## Small molecules in serum-free DMEM conditioned by Enterococcus faecium (LC-MS, positive mode)

Enterococcus faecium was grown to mid-log phase, washed, and incubated in serum-free DMEM for 48 hours at 37 °C. The cell-free filtrate was collected as a candidate microbial product for stimulating immune responses against bladder cancer. Small molecules were detected by reverse-phase LC-MS in positive ion mode.

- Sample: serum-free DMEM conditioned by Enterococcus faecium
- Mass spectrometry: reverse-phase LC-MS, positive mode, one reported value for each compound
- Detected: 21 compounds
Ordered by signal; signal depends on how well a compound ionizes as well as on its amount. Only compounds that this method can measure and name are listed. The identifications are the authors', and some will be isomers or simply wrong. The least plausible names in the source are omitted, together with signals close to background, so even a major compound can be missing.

- Phenylalanine
- Valine
- Methionine
- Tyramine
- Tryptophan
- Pantothenic acid
- Proline
- Choline
- Lysine
- Thiamine
- Phenethylamine
- Histidine
- Pyroglutamic acid
- Hypoxanthine
- Glutamic acid
- Threonine
- Methionine sulfoxide
- Riboflavin
- Adenine
- 4-Methyl-5-thiazoleethanol
- 5'-Methylthioadenosine

Tyramine and phenethylamine were detected. Enterococci are well known to make these amines by decarboxylating tyrosine and phenylalanine. Most other rows, including amino acids, choline, thiamine, pantothenic acid and riboflavin, are DMEM ingredients, and their rank partly reflects ionization efficiency.